# Apigenin

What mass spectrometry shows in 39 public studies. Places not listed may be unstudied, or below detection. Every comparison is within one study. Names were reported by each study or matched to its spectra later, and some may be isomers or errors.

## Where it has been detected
  feces (Homo sapiens); 3 studies
  root (Medicago sativa); 2 studies
  cecal contents (Mus musculus); 2 studies
  leaf (Triticum aestivum); 2 studies
  hindgut (Apis mellifera); 1 study
  leaf (Baccharis organensis); 1 study
  leaf (Blanchetia heterotricha); 1 study
  leaf (Camellia sinensis); 1 study
  tea infusion (Camellia sinensis); 1 study
  rumen fluid (Capra hircus); 1 study
  seed (Capsicum annuum); 1 study
  calyx (Capsicum annuum); 1 study
  fruit stalk (Capsicum annuum); 1 study
  leaf (Chresta hatschbachii); 1 study
  leaf (Chresta martii); 1 study
  leaf (Chresta plantaginifolia); 1 study
  plant-based burger (Cicer arietinum with Beta vulgaris with Daucus carota with Allium cepa with Allium sativum with Avena sativa with Manihot esculenta); 1 study
  pistil (Clematis); 1 study
  seedling (Cunila menthoides); 1 study
  leaf (Epimedium brevicornu); 1 study
  leaf (Epimedium brevicornu with Aspergillus cristatus); 1 study
  feces (Felis catus); 1 study
  stem (Fraxinus pennsylvanica); 1 study
  leaf (Ginkgo biloba); 1 study
  stem (Hemerocallis citrina); 1 study
  leaf (Hemerocallis citrina); 1 study
  flower (Hemerocallis citrina); 1 study
  shoot (Lavandula angustifolia); 1 study
  aerial parts (Limoniastrum monopetalum); 1 study
  leaf (Matricaria chamomilla); 1 study
  seed (Medicago truncatula); 1 study
  feces (Mus musculus); 1 study
  grain (Oryza sativa); 1 study
  leaf sheath (Oryza sativa); 1 study
  leaf (Osmanthus fragrans); 1 study
  leaf (Piper sarmentosum); 1 study
  flower (Piper sarmentosum); 1 study
  fruit (Piper sarmentosum); 1 study
  stem (Piper sarmentosum); 1 study
  leaf (Plantago lanceolata); 1 study
  cecal content (Rattus norvegicus); 1 study
  flower (Salix songarica); 1 study
  leaf (Salix songarica); 1 study
  shoot (Secale cereale); 1 study
  seed (Sorghum bicolor); 1 study
  root (Sorghum bicolor); 1 study
  leaf (Tanacetum parthenium); 1 study
  leaf (Vernonanthura phosphorica); 1 study
  leaf (Vitis vinifera); 1 study

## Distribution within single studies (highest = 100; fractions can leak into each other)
  Capsicum annuum: calyx 100, fruit stalk 15, seed 10, pericarp 6, down to placenta 1
  Hemerocallis citrina: stem 100, leaf 40, root 13, flower 11

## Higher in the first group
  after vs before solid-state fermentation with Aspergillus cristatus [Epimedium brevicornu leaf material for solid-state fermentation]: 2.2-fold (n=3)
  esca scorched leaves vs healthy vines [leaves of field-grown Vitis vinifera 'Malvasia Fina' vines]: 4.3-fold (n=6)
  esca scorched vs chlorotic leaves [leaves of field-grown Vitis vinifera 'Malvasia Fina' vines]: 6.5-fold (n=6)
  October (5 °C soil, cold acclimation) vs September (20 °C soil), cv. Zhaodong [roots of field-grown Medicago sativa (alfalfa) on saline-alkali soil]: 3.6-fold (n=4)
  1 d rewatering after drought vs drought, cultivar Ganon 3 [roots of alfalfa (Medicago sativa) seedlings]: 2.6-fold (n=6)
  1 d rewatering after drought vs drought, cultivar WL168 [roots of alfalfa (Medicago sativa) seedlings]: 4-fold (n=6)
  5 d rewatering after drought vs drought, cultivar WL168 [roots of alfalfa (Medicago sativa) seedlings]: 3.4-fold (n=6)

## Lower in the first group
  Envigo (hyperparasitemia-susceptible) vs Jackson (resistant) vendor mice [cecal content of 7-week-old female C57BL/6 mice]: 2.4-fold (n=6)
  OsPep3 (10 µM, 24 h) vs mock, in wild type [leaf sheaths of 1-month-old Oryza sativa japonica cv. Zhonghua 11 plants]: 3-fold (n=5)
  cv. Zhaodong vs cv. Blue Moon, September (20 °C soil) [roots of field-grown Medicago sativa (alfalfa) on saline-alkali soil]: 3.6-fold (n=4)
  colonized by T. virens Δvir4 vs wild-type T. virens [roots of 5-day-old hydroponically grown Zea mays seedlings]: 2.7-fold (n=10)
  7 d drought vs well watered, cultivar WL168 [roots of alfalfa (Medicago sativa) seedlings]: 4.2-fold (n=6)

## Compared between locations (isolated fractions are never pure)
  calyx vs pericarp [Capsicum annuum]: 21-fold higher (n=3)
  flowers vs leaves [freeze-dried tissue of field-grown Hemerocallis citrina cv. Datonghuanghua plants]: 3.7-fold lower (n=3, technical repeats)
  stipe vs calyx [Capsicum annuum]: 7.1-fold lower (n=3)
  leaves vs roots [freeze-dried tissue of field-grown Hemerocallis citrina cv. Datonghuanghua plants]: 2.8-fold higher (n=3, technical repeats)
  placenta vs pericarp [Capsicum annuum]: 8.9-fold lower (n=3)
  seed vs pericarp [Capsicum annuum]: 1.8-fold higher (n=3)
  stems vs roots [freeze-dried tissue of field-grown Hemerocallis citrina cv. Datonghuanghua plants]: 7.3-fold higher (n=3, technical repeats)